**Geniposidic acid**

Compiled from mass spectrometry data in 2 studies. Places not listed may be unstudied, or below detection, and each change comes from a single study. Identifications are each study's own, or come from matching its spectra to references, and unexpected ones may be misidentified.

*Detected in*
flower (Oldenlandia corymbosa)	1 study
fruit (Oldenlandia corymbosa)	1 study
leaf (Oldenlandia corymbosa)	1 study
stem (Oldenlandia corymbosa)	1 study
flower (Oldenlandia diffusa)	1 study
fruit (Oldenlandia diffusa)	1 study
leaf (Oldenlandia diffusa)	1 study
stem (Oldenlandia diffusa)	1 study
leaf (Plantago lanceolata)	1 study

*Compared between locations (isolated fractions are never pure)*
Oldenlandia corymbosa; flower vs leaf: 1.8x lower (n=6)
Oldenlandia diffusa; fruit vs flower: 3.3x lower (n=6)
Oldenlandia corymbosa; leaf vs root: 7.3x higher (n=6)
Oldenlandia diffusa; leaf vs root: 56x higher (n=6)
Oldenlandia corymbosa; stem vs root: 34x higher (n=6)
Oldenlandia diffusa; stem vs root: 25x higher (n=6)